**Metabolites in Staphylococcus aureus Newman grown in tryptic soy broth (HILIC LC-MS, negative ion mode)**

Wild-type Staphylococcus aureus strain Newman was grown aerobically in tryptone soya broth for 12 hours. The cells were pelleted, washed and extracted with cold methanol/acetonitrile/water. Polar metabolites were then profiled by hydrophilic interaction chromatography coupled to a quadrupole time-of-flight mass spectrometer in negative ion mode.

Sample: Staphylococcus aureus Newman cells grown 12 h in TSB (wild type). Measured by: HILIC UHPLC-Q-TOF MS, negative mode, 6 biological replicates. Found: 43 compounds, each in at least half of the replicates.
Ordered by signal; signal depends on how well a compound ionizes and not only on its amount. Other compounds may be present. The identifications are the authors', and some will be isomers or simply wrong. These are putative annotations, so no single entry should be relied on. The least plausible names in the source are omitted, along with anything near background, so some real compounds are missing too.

Rank	Compound
1	Glutamic acid
2	Aspartic acid
3	Adenine
4	NAD+
5	Leucine
6	AMP
7	Phenylalanine
8	Heptadecanoic acid
9	Adenosine
10	Ala-Ala
11	Methionine
12	Phe-Pro
13	N6-Acetyllysine
14	Acadesine
15	Citrulline
16	Lysine
17	Phosphoserine
18	Glutamine
19	Tyrosine
20	N-Acetylhistidine
21	Succinic acid
22	Thymidine
23	UDP
24	Lactic acid
25	Pyroglutamic acid
26	Glycerol 3-phosphate
27	Mevalonic acid
28	NADP+
29	Gluconic acid
30	Phenylpyruvic acid
31	GMP
32	N-Acetylglutamic acid
33	N-Acetylaspartic acid
34	Thymine
35	N-Acetylglutamine
36	Citric acid
37	Lumichrome
38	2-Phosphoglyceric acid
39	ATP
40	GDP
41	UTP
42	Arginine
43	3-Hydroxy-3-methylglutaric acid

Glutamate and aspartate lead the list, followed by adenine and NAD+, which is typical of the amino acid and nucleotide pools that dominate a bacterial polar extract. Mevalonic acid is detected, consistent with S. aureus using the mevalonate pathway for isoprenoid synthesis.